Metabolites of Nicotiana tabacum roots grown with chemical fertilizer only (negative ion mode)

Tobacco plants were grown in rhizoboxes in a climate chamber with only a mineral NPK fertilizer, as the reference treatment in a study of how bio-organic fertilizer eases continuous-cropping problems. The roots were washed free of soil, freeze-dried and extracted with aqueous methanol. Extracts were measured by widely targeted LC-MS/MS on a triple quadrupole, with compounds called by retention time and fragment transitions against a commercial library.

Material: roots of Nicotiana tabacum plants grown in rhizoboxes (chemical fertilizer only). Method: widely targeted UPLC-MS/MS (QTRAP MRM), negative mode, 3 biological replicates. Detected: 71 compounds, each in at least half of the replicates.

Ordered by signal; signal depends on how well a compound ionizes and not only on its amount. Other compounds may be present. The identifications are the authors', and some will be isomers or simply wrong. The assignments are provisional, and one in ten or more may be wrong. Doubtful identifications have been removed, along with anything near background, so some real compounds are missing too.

Cryptochlorogenic acid; Scopoletin; alpha-Linolenic acid; Stearic acid; Malic acid (tentative); Citric acid; DGMG 18:2; Quinic acid.
Azelaic acid; 9,12,13-TriHOME; Tryptophan; DGMG 18:3; MGMG 18:2; 9,10,13-TriHOME; 1-O-Feruloyl-beta-D-glucose (tentative); Ferulic acid glucoside (tentative).
Galactinol; Ferulic acid 4-O-glucoside; 5-p-Coumaroylquinic acid (tentative); Threonic acid; 4-Hydroxybenzaldehyde; Caffeic acid; Gluconic acid; Sucrose (tentative).
Ferulic acid (tentative); Salicylic acid 2-O-glucoside; 4-Hydroxybenzoic acid glucoside; Vanillic acid; Coniferyl aldehyde; 9-HODE; LPC 18:2 (tentative); 4-Hydroxybenzoic acid.
1-O-Salicyloyl-beta-D-glucose (tentative); Esculetin; 1-Caffeoyl-beta-D-glucose (tentative); Isochlorogenic acid B; Fumaric acid; 3,5-Dicaffeoylquinic acid; 9-HODE (tentative); 13-HODE (tentative).
Phenylacetic acid; Uridine; DGMG 18:1; Pantothenic acid; Sulfo jasmonate; Glucose 1-phosphate (tentative); Glucose (tentative); Jasmonic acid.
Thr-Leu; Glucose 6-phosphate (tentative); Leu-Val; 1-O-Sinapoyl-beta-D-glucose; Protocatechuic acid (tentative); 2-Oxoglutaric acid; 2-Isopropylmalic acid; 12-Hydroxyjasmonic acid glucoside.
12,13-DiHOME; Arachidic acid; 3-Isopropylmalic acid (tentative); Jasmonoylisoleucine; Dihydrophaseic acid glucoside; cis-Aconitic acid; N-Caffeoylputrescine; Ribose.
UMP; gamma-Glu-Phe; N-Acetylglutamic acid; Phe-Val; Syringic acid; Palmitic acid; Dihydrophaseic acid.

Cryptochlorogenic acid and the coumarin scopoletin lead the list, followed by the fatty acids alpha-linolenic and stearic acid and organic acids such as malic and citric acid; quinic acid and several ferulic acid glucosides also rank high. Scopoletin is a well-known coumarin of tobacco roots. Each compound ionizes differently in targeted MRM, so the ranking only roughly reflects abundance.